## Hydroxybenzoic acid

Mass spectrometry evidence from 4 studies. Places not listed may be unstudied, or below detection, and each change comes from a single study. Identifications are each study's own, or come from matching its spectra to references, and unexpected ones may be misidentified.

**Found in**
colon (Macaca fascicularis) | 1 study
phloem (Populus tremula) | 1 study
expanding xylem (Populus tremula) | 1 study
mature xylem (Populus tremula) | 1 study
berry (Ribes nigrum) | 1 study
cultured cells (Salmonella enterica) | 1 study

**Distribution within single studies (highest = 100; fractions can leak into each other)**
Populus tremula: phloem 100, mature xylem 14, expanding xylem 4, cambium 2

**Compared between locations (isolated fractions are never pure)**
Populus tremula | phloem vs cambium | 34× higher (n=5)